Polar metabolites in Staphylococcus aureus bloodstream isolate BPH2760 after incubation in RPMI 1640

Cells of a clinical bloodstream isolate of Staphylococcus aureus were grown overnight in brain heart infusion broth and then moved into RPMI 1640, a defined tissue-culture medium, for a short incubation. They were chilled in cold PBS, washed and extracted in cold methanol–water. Extracts were derivatized and measured by targeted GC–MS/MS. This condition is the reference for a comparison with cells exposed to human serum in a multi-omics study of sepsis pathogens.

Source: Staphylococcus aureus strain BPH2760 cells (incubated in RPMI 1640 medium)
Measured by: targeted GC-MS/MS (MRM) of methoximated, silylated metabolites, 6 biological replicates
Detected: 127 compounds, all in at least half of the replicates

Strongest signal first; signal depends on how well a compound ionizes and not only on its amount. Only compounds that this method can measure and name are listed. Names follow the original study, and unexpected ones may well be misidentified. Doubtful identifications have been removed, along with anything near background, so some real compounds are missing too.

Proline
Aspartic acid
Glutamic acid
Ornithine
Alanine
Succinic acid
Phenylalanine
4-Hydroxyproline
Palmitic acid
Lactic acid
Dimethylglycine
Stearic acid
Lysine
Leucine
Fumaric acid
Valine
2-Hydroxyglutaric acid
Adenosine
Asparagine
Nicotinamide
Uracil
Tyrosine
Glutamine
Glycerol 3-phosphate
Ribose 5-phosphate
Cysteine
2-Aminopimelic acid
beta-Alanine
Citric acid
Guanine
3-Phosphoglyceric acid
Glycolic acid
Mannitol
Serine
Uridine
2-Aminobutyric acid
Glycine
Dihydroxyacetone phosphate
Benzoic acid
Taurine
Isoleucine
Caproic acid
Nonanoic acid
Phenyllactic acid
N-Acetylornithine
N-Acetylaspartic acid
Glucose
Cystathionine
Hypotaurine
Putrescine
Phenylacetic acid
Methionine
Tryptophan
Maleic acid
N-Acetylglutamine
Histidine
Glycerol 2-phosphate
Mannose 6-phosphate
Caprylic acid
Phosphoenolpyruvic acid
Capric acid
Ribose
Pyruvic acid
Oleic acid
N6-Acetyllysine
Threonine
Spermidine
GABA
Trehalose
Homocysteine
Glucose 6-phosphate
N-Acetylserine
Malic acid
Lauric acid
Fructose 1-phosphate
2-Oxoglutaric acid
Heptadecanoic acid
Ethanolamine
Ribitol
Glyceric acid
Gluconic acid
2-Phosphoglyceric acid
Guanosine
Citramalic acid
3-Hydroxyisovaleric acid
Thymine
Tyramine
N-Acetylmannosamine
Galactose
Cytosine
Glucaric acid
Nicotinic acid
Urocanic acid
Maltose
Ribulose 5-phosphate
Phenylpyruvic acid
Pyridoxamine
1-Hexadecanol
Octadecanol
Mannose
myo-Inositol
3-Hydroxybutyric acid
3-Hydroxy-3-methylglutaric acid
Homoserine
2-Hydroxybutyric acid
Azelaic acid
Cysteinesulfinic acid
Hypoxanthine
Adipic acid
Arabitol
Methylsuccinic acid
Arabinose
Linoleic acid
Acetoacetic acid
4-Aminobenzoic acid
4-Hydroxyphenylacetic acid
Glutaric acid
Mesaconic acid
Xylitol
Cysteamine
Cystine
Glucosamine
Acetylglycine
Citrulline
2-Hydroxy-3-methylbutyric acid
Palmitoleic acid
Ribonolactone

Proline, aspartate and glutamate lead the list, followed by ornithine; glutamate is the main intracellular anion in staphylococci and proline is one of their osmoprotectants. GC–MS response differs from compound to compound, so the order is only a rough guide to relative amounts. 4-Hydroxyproline, which bacteria do not typically make, is an RPMI component and likely comes from the medium.